Hydroxyoctanoic acid

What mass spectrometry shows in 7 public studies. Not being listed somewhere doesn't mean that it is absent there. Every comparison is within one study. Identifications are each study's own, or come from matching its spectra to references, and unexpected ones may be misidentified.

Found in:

- blood serum (Homo sapiens); 2 studies
- thrombus (Homo sapiens); 1 study
- blood plasma (Homo sapiens); 1 study
- colon (Macaca fascicularis); 1 study
- colon contents (Mus musculus); 1 study
- blood serum (Mus musculus); 1 study